# Metabolites of Bacillus subtilis extracellular vesicles, positive-ion LC-MS

Bacillus subtilis was grown in standard laboratory culture. Extracellular vesicles were isolated from the supernatant after the cells had been removed by centrifugation, and their metabolites were extracted with cold methanol. The extracts were analysed by untargeted reverse-phase LC-MS in positive ion mode, with compounds annotated from accurate mass and fragmentation spectra.

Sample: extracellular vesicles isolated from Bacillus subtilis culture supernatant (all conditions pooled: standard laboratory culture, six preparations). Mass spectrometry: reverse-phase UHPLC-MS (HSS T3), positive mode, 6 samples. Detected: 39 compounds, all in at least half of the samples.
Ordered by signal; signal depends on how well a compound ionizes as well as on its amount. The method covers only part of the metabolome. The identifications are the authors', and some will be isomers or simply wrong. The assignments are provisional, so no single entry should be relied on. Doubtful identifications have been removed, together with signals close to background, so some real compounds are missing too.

* Surfactin
* Valine
* Uracil
* Leucine
* Cytosine
* Isoleucine
* Cyclo(His-Pro)
* PG 15:0_15:0
* Tyrosine
* Thiamine
* Pyroglutamic acid
* N-Acetylmuramic acid
* Citrulline
* Choline
* Surfactin B
* Thymine
* Methionine
* Lysine
* Cyclo(Phe-Pro)
* Riboflavin
* Asp-Val
* 5'-Methylthioadenosine
* Uridine
* Diaminopimelic acid
* Ala-Leu
* Tryptophan
* Nicotinic acid mononucleotide
* Anthranilic acid
* Val-Val
* FMN
* Hypoxanthine
* GMP
* Ala-Ile
* Pro-Asp
* Cytidine
* Urocanic acid
* Ala-Phe
* Tyr-Pro
* Phe-Pro

Surfactin is the most intense feature, and the branched-chain amino acids valine, leucine and isoleucine are among the next most intense, alongside uracil and cytosine. Free amino acids may partly come from the culture medium rather than from the vesicles themselves. Cyclic dipeptides such as cyclo(His-Pro) and cyclo(Phe-Pro) are present, as are the peptidoglycan building blocks N-acetylmuramic acid and diaminopimelic acid, which are consistent with cell-wall material in the preparations.